== Leaf essential oil composition of Piper betle 'melayu' versus 'india' variants from Peninsular Malaysia ==

Betel (Piper betle) leaves are chewed for their pungency, and Malaysians recognise local variants that differ in how pungent they taste. Leaves locally called 'sirih melayu' and 'sirih india' were collected at sites in Peninsular Malaysia and hydrodistilled. The resulting essential oils were profiled by gas chromatography–mass spectrometry. Pungency in betel is attributed mainly to phenylpropenes such as chavicol and chavibetol and their acetate esters.

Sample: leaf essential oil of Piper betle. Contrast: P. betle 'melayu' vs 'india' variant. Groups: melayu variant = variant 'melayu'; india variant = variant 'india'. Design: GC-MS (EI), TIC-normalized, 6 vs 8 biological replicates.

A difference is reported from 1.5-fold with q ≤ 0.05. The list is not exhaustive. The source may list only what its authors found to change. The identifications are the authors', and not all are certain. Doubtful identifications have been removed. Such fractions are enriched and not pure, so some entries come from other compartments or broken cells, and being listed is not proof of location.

Of 10 compounds compared, 2 were higher and 4 lower in “melayu variant” than in “india variant”.

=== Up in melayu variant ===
metabolite	fold_change	consistent_replicates
Estragole	94×	6/6
Chavicol acetate	69×	6/6

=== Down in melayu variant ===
compound	fold_change	consistent_replicates
beta-Selinene	8.9×	6/6
Methyl salicylate	8.2×	6/6
beta-Elemene	7.7×	6/6
Terpinen-4-ol	6.1×	6/6

The 'melayu' oils are richer in two chavicol derivatives, chavicol acetate and estragole (methyl chavicol). The oils of the 'india' variant carry more of the sesquiterpenes beta-selinene and beta-elemene, the monoterpene alcohol terpinen-4-ol and methyl salicylate. The values are relative abundances within each oil.